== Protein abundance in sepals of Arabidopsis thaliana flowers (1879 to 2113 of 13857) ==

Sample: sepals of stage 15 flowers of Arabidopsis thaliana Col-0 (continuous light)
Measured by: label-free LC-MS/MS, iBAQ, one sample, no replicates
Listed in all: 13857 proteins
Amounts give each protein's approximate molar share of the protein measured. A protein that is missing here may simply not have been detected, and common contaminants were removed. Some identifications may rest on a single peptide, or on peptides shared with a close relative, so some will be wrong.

MTACP2 (Acyl carrier protein 2, mitochondrial) [O80800]; 88 ppm
HISN8 (Histidinol dehydrogenase, chloroplastic) [Q9C5U8]; 88 ppm
RAF1.1 (Rubisco accumulation factor 1.1, chloroplastic) [Q9LKR8]; 88 ppm
ABCB28 (ABC transporter B family member 28) [Q8LPQ6]; 88 ppm
At4g23895 (AT4G23895 protein) [AT4G23895]; 88 ppm
OHP2 (Light-harvesting complex-like protein OHP2, chloroplastic) [Q9FEC1]; 88 ppm
At3g52990 (Pyruvate kinase) [AT3G52990]; 88 ppm
At4g14100 (Uncharacterized protein At4g14100) [Q67YC9]; 87 ppm
BGAL10 (Beta-galactosidase 10) [Q9FN08]; 87 ppm
PME32 (Probable pectinesterase/pectinesterase inhibitor 32) [Q9LXK7]; 87 ppm
FSD2 (Superoxide dismutase [Fe] 2, chloroplastic) [Q9LU64]; 87 ppm
CJD1 (Protein CHLOROPLAST J-LIKE DOMAIN 1, chloroplastic) [Q93WG3]; 87 ppm
At1g62640 (Beta-ketoacyl-[acyl-carrier-protein] synthase III, chloroplastic) [P49243]; 87 ppm
CSE (Caffeoylshikimate esterase) [Q9C942]; 87 ppm
CP29A (29 kDa ribonucleoprotein, chloroplastic) [Q43349]; 87 ppm
CCB1 (Protein COFACTOR ASSEMBLY OF COMPLEX C SUBUNIT B CCB1, chloroplastic) [Q9LSE4]; 87 ppm
TRX4 (Thioredoxin H4) [Q39239]; 87 ppm
Y3IP1 (Ycf3-interacting protein 1, chloroplastic) [Q9LU01]; 86 ppm
UGT71B7 (UDP-glycosyltransferase 71B7) [Q9LSY5]; 86 ppm
At2g25970 (K Homology domain-containing protein) [AT2G25970]; 86 ppm
At2g45640 (Histone deacetylase complex subunit SAP18) [O64644]; 86 ppm
IMDH3 (3-isopropylmalate dehydrogenase 3, chloroplastic) [Q9SA14]; 86 ppm
CYP73A5 (Trans-cinnamate 4-monooxygenase) [P92994]; 86 ppm
PIRL9 (Plant intracellular Ras-group-related LRR protein 9) [Q8VYG9]; 86 ppm
AT4G16060; 86 ppm
DAPB1 (4-hydroxy-tetrahydrodipicolinate reductase 1, chloroplastic) [O80574]; 86 ppm
At1g65985 (Uncharacterized protein At1g65985) [AT1G65985]; 86 ppm
At4g22690 (Putative cytochrome P450 protein) [AT4G22690]; 86 ppm
AT3G23700; 86 ppm
CP33 (RNA-binding protein CP33, chloroplastic) [Q39061]; 86 ppm
At2g41380 ((thale cress) hypothetical protein) [AT2G41380]; 86 ppm
RPL35B (Large ribosomal subunit protein uL29y) [O80626]; 86 ppm
UGT73C5 (UDP-glycosyltransferase 73C5) [Q9ZQ94]; 86 ppm
PIFI (Protein POST-ILLUMINATION CHLOROPHYLL FLUORESCENCE INCREASE, chloroplastic) [Q9LVZ5]; 85 ppm
RHD3 (Protein ROOT HAIR DEFECTIVE 3) [P93042]; 85 ppm
CPN10-2 (10 kDa chaperonin 2, chloroplastic) [O80504]; 85 ppm
SMD3B (Small nuclear ribonucleoprotein SmD3b) [Q9LM92]; 85 ppm
TPL (Protein TOPLESS) [Q94AI7]; 85 ppm
At3g05900 (Uncharacterized protein) [AT3G05900]; 85 ppm
ndhS (NAD(P)H-quinone oxidoreductase subunit S, chloroplastic) [Q9T0A4]; 85 ppm
At1g77670 (At1g77670) [AT1G77670]; 85 ppm
CBC2 (Serine/threonine-protein kinase 52) [Q9FGB1]; 85 ppm
FTSZ1 (Cell division protein FtsZ homolog 1, chloroplastic) [Q42545]; 85 ppm
SCPL35 (Serine carboxypeptidase-like 35) [Q9LEY1]; 85 ppm
At5g13030 (Selenoprotein O) [AT5G13030]; 85 ppm
HOP1 (Hsp70-Hsp90 organizing protein 1) [Q9LNB6]; 85 ppm
CIP1 (COP1-interactive protein 1) [F4JZY1]; 85 ppm
At5g20060 (Alpha/beta-Hydrolases superfamily protein) [AT5G20060]; 85 ppm
MSBP2 (Membrane steroid-binding protein 2) [Q9M2Z4]; 84 ppm
IDH2 (Isocitrate dehydrogenase [NAD] regulatory subunit 2, mitochondrial) [P93032]; 84 ppm
At5g03345 (Membrane magnesium transporter) [Q2HIM5]; 84 ppm
FTRA2 (Ferredoxin-thioredoxin reductase subunit A2, chloroplastic) [Q8LBP6]; 84 ppm
ERDJ3B (DnaJ protein ERDJ3B) [Q9LZK5]; 84 ppm
At2g36835 ((thale cress) hypothetical protein) [AT2G36835]; 84 ppm
PHOS34 (Universal stress protein PHOS34) [Q8L4N1]; 84 ppm
At1g19130 (RmlC-like jelly roll fold protein) [AT1G19130]; 84 ppm
KTI5 (Kunitz trypsin inhibitor 5) [Q9LMU2]; 84 ppm
At5g19370 (Rhodanese-like/PpiC domain-containing protein 12, chloroplastic) [Q93WI0]; 84 ppm
TSB2 (Tryptophan synthase beta chain 2, chloroplastic) [P25269]; 84 ppm
ACS (Acetyl-coenzyme A synthetase, chloroplastic/glyoxysomal) [B9DGD6]; 84 ppm
VAMP713 (Vesicle-associated membrane protein 713) [Q9LFP1]; 84 ppm
At5g44320 (Eukaryotic translation initiation factor 3 subunit D) [AT5G44320]; 84 ppm
DRP1E (Phragmoplastin DRP1E) [Q9FNX5]; 84 ppm
ACD32.1 [AT1G06460]; 84 ppm
LPR2 (Multicopper oxidase LPR2) [Q949X9]; 84 ppm
PSAE2 (Photosystem I reaction center subunit IV B, chloroplastic) [Q9S714]; 84 ppm
At2g44210 (At2g44210/F4I1.2) [AT2G44210]; 83 ppm
FAX2 (Protein FATTY ACID EXPORT 2, chloroplastic) [Q94A32]; 83 ppm
SYP71 (Syntaxin-71) [Q9SF29]; 83 ppm
At3g14620 (Putative cytochrome P450) [AT3G14620]; 83 ppm
ACX2 (Acyl-coenzyme A oxidase 2, peroxisomal) [O65201]; 83 ppm
MDH2 (Malate dehydrogenase 2, cytoplasmic) [P57106]; 83 ppm
SSL5 (Protein STRICTOSIDINE SYNTHASE-LIKE 5) [Q9CAZ7]; 82 ppm
STR2 (Thiosulfate/3-mercaptopyruvate sulfurtransferase 2) [Q24JL3]; 82 ppm
HGO (Homogentisate 1,2-dioxygenase) [Q9ZRA2]; 82 ppm
TPR4 [AT1G04530]; 82 ppm
At2g42690 (Phospholipase A1-IIdelta) [Q9SJI7]; 82 ppm
CHY1 (3-hydroxyisobutyryl-CoA hydrolase 1) [Q9LKJ1]; 82 ppm
At3g51140 (DnaJ (DUF3353)) [AT3G51140]; 82 ppm
OST1B (Dolichyl-diphosphooligosaccharide--protein glycosyltransferase subunit 1B) [Q9ZUA0]; 82 ppm
At5g65750 (2-oxoglutarate dehydrogenase, E1 component) [AT5G65750]; 82 ppm
At1g09500 (AT1G09500 protein) [AT1G09500]; 82 ppm
At2g25280 (Protein MEMO1) [AT2G25280]; 82 ppm
PPD5 (PsbP domain-containing protein 5, chloroplastic) [P82715]; 82 ppm
At2g30695 (peptidylprolyl isomerase) [AT2G30695]; 82 ppm
At1g21350 (At1g21350) [AT1G21350]; 82 ppm
At1g77060 (Carboxyvinyl-carboxyphosphonate phosphorylmutase, chloroplastic) [O49290]; 82 ppm
RABA1A (Ras-related protein RABA1a) [P28185]; 82 ppm
At5g22880 (Histone H2B.10) [Q9FFC0]; 82 ppm
BCA3 (Beta carbonic anhydrase 3) [Q9ZUC2]; 82 ppm
At4g34150 (At4g34150) [AT4G34150]; 82 ppm
At4g31140 (Glucan endo-1,3-beta-glucosidase 5) [Q9M088]; 82 ppm
EXPA4 (Expansin-A4) [O48818]; 82 ppm
NOL (Chlorophyll(ide) b reductase NOL, chloroplastic) [Q8LEU3]; 81 ppm
RABA1C (Ras-related protein RABA1c) [Q9FK68]; 81 ppm
At2g25830 (Probable transcriptional regulatory protein At2g25830) [O82314]; 81 ppm
DRP1C (Phragmoplastin DRP1C) [Q8LF21]; 81 ppm
At4g34215 (Probable carbohydrate esterase At4g34215) [Q8L9J9]; 81 ppm
UBP14 (Ubiquitin carboxyl-terminal hydrolase 14) [Q8L6Y1]; 81 ppm
MCCA (Methylcrotonoyl-CoA carboxylase subunit alpha, mitochondrial) [Q42523]; 81 ppm
SKP1A (SKP1-like protein 1A) [Q39255]; 81 ppm
At3g11800 ((thale cress) hypothetical protein) [AT3G11800]; 81 ppm
At4g39280 (Phenylalanine--tRNA ligase alpha subunit, cytoplasmic) [Q9T034]; 81 ppm
At1g71950 (Inhibitor I9 domain-containing protein) [AT1G71950]; 81 ppm
UGT74F2 (UDP-glycosyltransferase 74F2) [O22822]; 81 ppm
TRN1 (Transportin-1) [Q8H0U4]; 81 ppm
G6PD6 (Glucose-6-phosphate 1-dehydrogenase 6, cytoplasmic) [Q9FJI5]; 81 ppm
PVA11 (Vesicle-associated protein 1-1) [Q8VZ95]; 81 ppm
ALY2 (THO complex subunit 4B) [Q8L719]; 81 ppm
MPPalpha2 (Probable mitochondrial-processing peptidase subunit alpha-2, chloroplastic/mitochondrial) [O04308]; 81 ppm
RPL10AB (Large ribosomal subunit protein uL1y) [P59230]; 81 ppm
At2g14880 (DM2 domain-containing protein) [AT2G14880]; 81 ppm
CXE8 (Probable carboxylesterase 8) [O64640]; 81 ppm
CYP97B3 (Cytochrome P450 97B3, chloroplastic) [O23365]; 81 ppm
At3g07230 (Wound-induced basic protein) [AT3G07230]; 80 ppm
CARB (Carbamoyl phosphate synthase arginine-specific large chain, chloroplastic) [Q42601]; 80 ppm
At4g32590 (2Fe-2S ferredoxin-type domain-containing protein) [AT4G32590]; 80 ppm
VLN4 (Villin-4) [O65570]; 80 ppm
At2g45060 (Alanine-tRNA ligase) [AT2G45060]; 80 ppm
ndhM (NAD(P)H-quinone oxidoreductase subunit M, chloroplastic) [Q2V2S7]; 80 ppm
At5g11680 (Classical AGP protein) [AT5G11680]; 80 ppm
At3g12050 (Uncharacterized protein At3g12050) [AT3G12050]; 80 ppm
ITPK1 (Inositol-tetrakisphosphate 1-kinase 1) [Q9SBA5]; 80 ppm
At5g34940 (Heparanase-like protein 3) [Q9FZP1]; 80 ppm
U2A' (U2 small nuclear ribonucleoprotein A') [P43333]; 80 ppm
At3g02880 (Probable inactive receptor kinase At3g02880) [Q9M8T0]; 80 ppm
VGDH2 (Probable pectinesterase/pectinesterase inhibitor VGDH2) [Q5MFV6]; 80 ppm
GET3A (ATPase GET3A) [Q949M9]; 80 ppm
At5g38830 (Cysteine--tRNA ligase 2, cytoplasmic) [B3LFA4]; 80 ppm
At1g06690 (Uncharacterized oxidoreductase At1g06690, chloroplastic) [Q94A68]; 80 ppm
SQE5 (Squalene epoxidase 5) [O65404]; 80 ppm
SQD1 (UDP-sulfoquinovose synthase, chloroplastic) [O48917]; 80 ppm
ETFA (Electron transfer flavoprotein subunit alpha, mitochondrial) [Q9C6I6]; 80 ppm
TMN1 (Transmembrane 9 superfamily member 1) [Q940G0]; 80 ppm
At1g06650 (1-aminocyclopropane-1-carboxylate oxidase homolog 3) [Q8H1S4]; 80 ppm
At1g22280 (Probable protein phosphatase 2C 9) [Q9LME4]; 80 ppm
At1g33600 (Leucine-rich repeat (LRR) family protein) [AT1G33600]; 80 ppm
EMB3004 (Bifunctional 3-dehydroquinate dehydratase/shikimate dehydrogenase, chloroplastic) [Q9SQT8]; 79 ppm
PER53 (Peroxidase 53) [Q42578]; 79 ppm
At2g34250 (AT2G34250 protein) [AT2G34250]; 79 ppm
JOX2 (Jasmonate-induced oxygenase 2) [Q9FFF6]; 79 ppm
AT5G11720; 79 ppm
SEC61G2 [AT5G50460]; 79 ppm
KDSB (3-deoxy-manno-octulosonate cytidylyltransferase, mitochondrial) [Q9C920]; 79 ppm
NPF2.13 (Protein NRT1/ PTR FAMILY 2.13) [Q8RX77]; 79 ppm
CCD4 (Probable carotenoid cleavage dioxygenase 4, chloroplastic) [O49675]; 79 ppm
At2g20690 (Riboflavin synthase) [AT2G20690]; 79 ppm
DCR (BAHD acyltransferase DCR) [Q9FF86]; 79 ppm
RCE1 (NEDD8-conjugating enzyme Ubc12) [Q9SDY5]; 79 ppm
At1g24050 (At1g24050/T23E23_11) [AT1G24050]; 79 ppm
GSTU7 (Glutathione S-transferase U7) [Q9ZW24]; 79 ppm
VLN3 (Villin-3) [O81645]; 79 ppm
SPPA (Serine protease SPPA, chloroplastic) [Q9C9C0]; 79 ppm
At3g19010 (Fe2OG dioxygenase domain-containing protein) [AT3G19010]; 79 ppm
At5g05200 (Uncharacterized aarF domain-containing protein kinase At5g05200, chloroplastic) [Q9ASX5]; 79 ppm
TOC159 (Translocase of chloroplast 159, chloroplastic) [O81283]; 78 ppm
At5g54750 (Trafficking protein particle complex subunit) [AT5G54750]; 78 ppm
ANN4 (Annexin D4) [Q9ZVJ6]; 78 ppm
PAB8 (Polyadenylate-binding protein 8) [Q9FXA2]; 78 ppm
ANN1 (Annexin D1) [Q9SYT0]; 78 ppm
AT5G41970; 78 ppm
At1g16350 (Inosine-5'-monophosphate dehydrogenase 2) [Q9SA34]; 78 ppm
STN8 (Serine/threonine-protein kinase STN8, chloroplastic) [Q9LZV4]; 78 ppm
Mge2 (GrpE protein homolog 2, mitochondrial) [Q8LB47]; 78 ppm
ENO1 (Enolase 1, chloroplastic) [Q9C9C4]; 78 ppm
At2g18110 (Elongation factor 1-delta 2) [Q9SI20]; 78 ppm
DCP5 (Protein decapping 5) [Q9C658]; 78 ppm
At5g48020 (2-oxoglutarate (2OG) and Fe(II)-dependent oxygenase superfamily protein) [AT5G48020]; 78 ppm
PPC4-2 (Probable protein phosphatase 2C 21) [O81716]; 78 ppm
EXPA6 (Expansin-A6) [Q38865]; 78 ppm
At2g36145 (Expressed protein) [AT2G36145]; 77 ppm
XTH6 (Probable xyloglucan endotransglucosylase/hydrolase protein 6) [Q8LF99]; 77 ppm
PYD2 (Dihydropyrimidinase) [Q9FMP3]; 77 ppm
RPN9A (26S proteasome non-ATPase regulatory subunit 13 homolog A) [Q8RWF0]; 77 ppm
CGS1 (Cystathionine gamma-synthase 1, chloroplastic) [P55217]; 77 ppm
At1g04350 (1-aminocyclopropane-1-carboxylate oxidase homolog 6) [P93824]; 77 ppm
AT5G46020; 77 ppm
PTC52 (Protochlorophyllide-dependent translocon component 52, chloroplastic) [Q8W496]; 77 ppm
AT4G29260; 77 ppm
HSBP (Heat shock factor-binding protein) [Q8GW48]; 77 ppm
JAL16 (Jacalin-related lectin 16) [O80735]; 77 ppm
At2g33590 (CRL1) [AT2G33590]; 77 ppm
PDK ([Pyruvate dehydrogenase (acetyl-transferring)] kinase, mitochondrial) [Q9SBJ1]; 77 ppm
AT3G61820; 77 ppm
BSK1 (Serine/threonine-protein kinase BSK1) [Q944A7]; 77 ppm
AT4G39960; 77 ppm
At5g61510 (Probable quinone oxidoreductase) [AT5G61510]; 77 ppm
VTC4 (Inositol-phosphate phosphatase) [Q9M8S8]; 77 ppm
RABF2B (Ras-related protein RABF2b) [Q9SN68]; 77 ppm
At2g20920 ((thale cress) hypothetical protein) [AT2G20920]; 77 ppm
AT4G10060; 77 ppm
RAPTOR1 (Regulatory-associated protein of TOR 1) [Q93YQ1]; 77 ppm
OVA4 (Tryptophan--tRNA ligase, chloroplastic/mitochondrial) [Q8RXE9]; 76 ppm
AT4G10750; 76 ppm
At2g39960 (Signal peptidase complex subunit 2) [P58684]; 76 ppm
At5g23920 (DUF7733 domain-containing protein) [AT5G23920]; 76 ppm
AT4G38350; 76 ppm
At3g51000 (soluble epoxide hydrolase) [AT3G51000]; 76 ppm
RANGAP1 (RAN GTPase-activating protein 1) [Q9LE82]; 76 ppm
At4g09040 (Uncharacterized protein AT4g09040) [AT4G09040]; 76 ppm
QPT (Nicotinate-nucleotide pyrophosphorylase [carboxylating], chloroplastic) [Q9ZU32]; 76 ppm
EIF6-2 (Eukaryotic translation initiation factor 6-2) [Q9M060]; 76 ppm
CDI (Protein CDI) [Q9XIP8]; 76 ppm
ISPE (4-diphosphocytidyl-2-C-methyl-D-erythritol kinase, chloroplastic) [O81014]; 76 ppm
UBC4 (Ubiquitin-conjugating enzyme E2 4) [P42748]; 76 ppm
At4g11175 (Translation initiation factor IF-1, chloroplastic) [O82499]; 76 ppm
PRA1F3 (PRA1 family protein F3) [Q9LIC6]; 76 ppm
EBM (Mannosylglycoprotein endo-beta-mannosidase) [Q75W54]; 76 ppm
SPMS (Spermine synthase) [Q94BN2]; 76 ppm
YKT61 (VAMP-like protein YKT61) [Q9ZRD6]; 75 ppm
OST1A (Dolichyl-diphosphooligosaccharide--protein glycosyltransferase subunit 1A) [Q9SFX3]; 75 ppm
PKP2 (Plastidial pyruvate kinase 2) [Q9FLW9]; 75 ppm
NAP1;1 (Nucleosome assembly protein 1;1) [Q9SZI2]; 75 ppm
ALY1 (THO complex subunit 4A) [Q8L773]; 75 ppm
HDT3 (Histone deacetylase HDT3) [Q9LZR5]; 75 ppm
ycf4 (Photosystem I assembly protein Ycf4) [P56788]; 75 ppm
RPL35 (Large ribosomal subunit protein bL35c) [Q8VZ55]; 75 ppm
NOP56 [AT1G56110]; 74 ppm
SPH15 (S-protein homolog 15) [Q9FLY6]; 74 ppm
At2g35450 (Uncharacterized protein At2g35450) [AT2G35450]; 74 ppm
At4g30310 (FGGY carbohydrate kinase domain-containing protein) [AT4G30310]; 74 ppm
APP2 (Aminopeptidase P2) [Q8RY11]; 74 ppm
VHA-c''1 (V-type proton ATPase subunit c''1) [Q9SZY7]; 74 ppm
GATB (Glutamyl-tRNA(Gln) amidotransferase subunit B, chloroplastic/mitochondrial) [Q9FV81]; 74 ppm
TIC56 (Protein TIC 56, chloroplastic) [Q7Y1W1]; 74 ppm
LESV (Protein LIKE EARLY STARVATION, chloroplastic) [Q5EAH9]; 74 ppm
At4g17470 (Alpha/beta-Hydrolases superfamily protein) [AT4G17470]; 74 ppm
GLX2-4 (Probable hydroxyacylglutathione hydrolase 2, chloroplastic) [Q8LDW8]; 74 ppm
At1g12230 (transaldolase) [AT1G12230]; 74 ppm
CPFTSY (Cell division protein FtsY homolog, chloroplastic) [O80842]; 74 ppm
AT5G36210; 74 ppm
RANBP1B (Ran-binding protein 1 homolog b) [Q8RWG8]; 74 ppm
RPL35AB (Large ribosomal subunit protein eL33z) [Q9FZH0]; 74 ppm
PER52 (Peroxidase 52) [Q9FLC0]; 74 ppm
LTP2 (Non-specific lipid-transfer protein 2) [Q9S7I3]; 74 ppm